Serum metabolites of Staphylococcus aureus-infected mice given PBS (positive-ion HILIC LC-MS)

C57BL/6N mice infected intranasally with Staphylococcus aureus were treated with PBS and bled two days later. They were the infected control group in a study of triptolide as a host-directed antibacterial therapy. Serum extracts were analysed by hydrophilic-interaction LC-MS in positive-ion mode, which favours amines, zwitterions and choline-containing lipids.

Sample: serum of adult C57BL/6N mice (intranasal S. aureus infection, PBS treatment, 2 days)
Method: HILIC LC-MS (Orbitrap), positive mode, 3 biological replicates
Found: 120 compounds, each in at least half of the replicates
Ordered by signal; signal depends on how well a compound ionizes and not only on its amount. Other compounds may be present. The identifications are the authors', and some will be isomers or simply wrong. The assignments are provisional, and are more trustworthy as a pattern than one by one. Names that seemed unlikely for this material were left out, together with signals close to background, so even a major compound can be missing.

LPC 18:1; CAR 2:0; Betaine; Creatine; LPC 16:0; LPC 18:0; Proline; Leucine; Creatinine; Trimethylamine N-oxide; Carnitine.
Phenylalanine; PC 38:4; SM 18:1;O2/18:0; LPC 16:1; Glutamine; Nicotinamide; PC 16:0_16:0; LPE 18:0; CAR 18:1; Alanine; PC 36:5.
CAR 4:0; SM 18:1;O2/18:1; Tryptophan; LPC 14:0; CAR 18:2; CAR 14:0; Phosphocholine; Methionine; SM 18:1;O2/22:0; Stachydrine; N1-Methyl-2-pyridone-5-carboxamide.
Ornithine; CAR 18:0; CAR 5:0; CAR 16:1; Cytidine; SM 18:1;O2/20:0; Histidine; Threonine; 1-Methylnicotinamide; Glycerophosphocholine; Tyrosine.
CAR 14:1; 1-Methylhistamine; PE P-36:4; Sphingosine; CAR 4:0;OH; PC 16:0_16:1; PC 34:3; PE 18:2_18:2; Trigonelline; PC 16:0_20:4; CAR 6:0.
SPB 18:0;O2; 1-Methylguanine; PE 34:2; CAR 3:0; Pipecolic acid; CAR 12:0; PE P-18:0/20:4; PE 18:0_18:2; Serotonin; PC 38:6; 3-Hydroxyisovalerylcarnitine.
3-Methylhistidine; N-Acetylarginine; Serine; S1P 18:1;O2; Thiamine; Phosphoethanolamine; CAR 8:0; Asparagine; Uridine; CAR 10:1; Glycerol 3-phosphate.
PC O-16:0/18:1; Pro-Hyp; gamma-Glu-Leu; Phenylpropionylglycine; N6,N6,N6-Trimethyllysine; 4-Guanidinobutanoic acid; PC P-18:0/20:4; Pyridoxal; PE 16:0_22:6; gamma-Glu-Gln; CAR 10:0.
Suberoylcarnitine; Kynurenine; LPC 18:2; Methionine sulfoxide; Pro-Gly; Citrulline; ADMA; Pro-Leu; Glycine; Urocanic acid; Anserine.
3-Ureidopropionic acid; Adenine; Nicotinic acid; Taurochenodeoxycholic acid; Hypotaurine; Guanidoacetic acid; Carnosine; Xanthurenic acid; Adenosine; Aspartic acid; Cystine.
Pro-Pro; Phe-Pro; 5'-Methylthioadenosine; Thiamine monophosphate; CAR 3:0;DC; Phosphate; Daidzein 4'-O-glucuronide; PC 32:2; Riboflavin; Glutarylcarnitine.

LPC 18:1 and acetylcarnitine lead the list, followed by betaine, creatine, other lysophosphatidylcholines and amino acids such as proline, leucine and phenylalanine. A ladder of short- to long-chain acylcarnitines and several sphingomyelins are also detected, and trimethylamine N-oxide reflects diet and microbial choline metabolism. Intensities depend on each compound's ionization efficiency, so the ranking is not a measure of concentration.